**Cationic metabolites detected in mouse blood plasma by CE-TOFMS**

Adult mice of two genotypes, wild-type and heterozygous for a Kmt2c frameshift allele modelling haploinsufficiency of this autism-linked histone methyltransferase gene, provided vena cava plasma. Capillary electrophoresis time-of-flight mass spectrometry in cation mode was used, which suits amino acids, amines, nucleosides and small peptides. The names are reported for both genotypes combined.

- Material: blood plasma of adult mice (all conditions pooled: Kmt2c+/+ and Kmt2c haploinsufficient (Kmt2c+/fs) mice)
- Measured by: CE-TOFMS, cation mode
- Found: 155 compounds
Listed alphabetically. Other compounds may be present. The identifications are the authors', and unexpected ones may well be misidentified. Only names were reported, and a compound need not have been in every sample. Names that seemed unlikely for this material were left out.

1,3-Diaminopropane; 1-Aminopropan-2-ol; 1-Methyl-4-imidazoleacetic acid; 1-Methyladenosine; 1-Methylguanosine; 1-Methylhistidine; 2'-Deoxyinosine; 2-Aminoadipic acid; 2-Aminobutyric acid; 3-Aminoisobutyric acid; 3-Hydroxyanthranilic acid; 3-Methyladenine; 3-Methylguanine; 4-(beta-Acetylaminoethyl)imidazole; 4-Aminobenzoic acid; 5-Aminolevulinic acid; 5-Aminopentanoic acid; 5-Hydroxylysine; 7-Methylguanine; Adenine; Adenosine; ADMA; Ala-Ala; Alanine; Alloisoleucine; Allothreonine; Aminoacetone; Anthranilic acid.
Arg-Glu; Arginine; Argininosuccinic acid; Asparagine; Aspartic acid; beta-Alanine; beta-Alanyllysine; beta-Guanidinopropionic acid; Betaine; Betonicine; Cadaverine; CAR 2:0; Carnitine; Choline; Citrulline; Creatine; Creatinine; Cysteine; Cystine; Cytidine; Cytosine; Deoxycarnitine; Deoxycytidine; Deoxyguanosine; Deoxyuridine; Diaminopimelic acid; Dimethylaminoethanol; Dimethylglycine.
Ectoine; Ethanolamine; GABA; gamma-Glu-Ala; gamma-Glu-Arg; gamma-Glu-Asp; gamma-Glu-Citrulline; gamma-Glu-Gln; gamma-Glu-Glu; gamma-Glu-Gly; gamma-Glu-His; gamma-Glu-Leu; gamma-Glu-Lys; gamma-Glu-Ornithine; gamma-Glu-Phe; gamma-Glu-Ser; gamma-Glu-Thr; gamma-Glu-Val; gamma-Glu-Val-Gly; Glu-Glu; Gluconolactone; Glucosamine; Glutamic acid; Glutamine; Gly-Asp; Gly-Gly; Glycerol; Glycerophosphocholine.
Glycine; Guanine; Guanosine; His-Glu; Histidine; Homocitrulline; Homoserine; Hypotaurine; Hypoxanthine; Imidazole-4-acetic acid; Imidazolepropionic acid; Inosine; Isoleucine; Leucine; Lysine; Mannosamine; Methionine; Methionine sulfoxide; N-Acetylglucosamine; N-Acetylhistidine; N-Acetyllysine; N-Acetylornithine; N-Acetylputrescine; N-Acetylserine; N-Methylarginine; N-Methylproline; N1-Acetylspermidine; N6,N6,N6-Trimethyllysine.
N6-Acetyllysine; N6-Carboxymethyllysine; N6-Methyllysine; N8-Acetylspermidine; Nicotinamide riboside; Nicotinic acid; Ophthalmic acid; Ornithine; Phenylalanine; Phosphocholine; Picolinic acid; Pipecolic acid; Piperidine; Proline; Putrescine; Pyridoxal; Pyridoxamine; Pyridoxamine 5'-phosphate; Pyridoxine; S-Adenosylmethionine; S-Methylmethionine; Sarcosine; SDMA; Ser-Glu; Serine; Spermidine; Stachydrine; Taurine.
Thiamine; Thiamine monophosphate; Thr-Asp; Threonine; Thymidine; Trigonelline; Trimethylamine; Trimethylamine N-oxide; Tryptophan; Tyr-Glu; Tyrosine; Uridine; Urocanic acid; Valine; Xanthine.

Besides the standard amino acids, the list holds a long series of gamma-glutamyl dipeptides, products of gamma-glutamyl transferase acting on glutathione. Plant-derived compounds such as stachydrine, betonicine, trigonelline and S-methylmethionine most likely come from the chow, and ectoine and diaminopimelic acid are typical of bacteria, presumably of gut origin.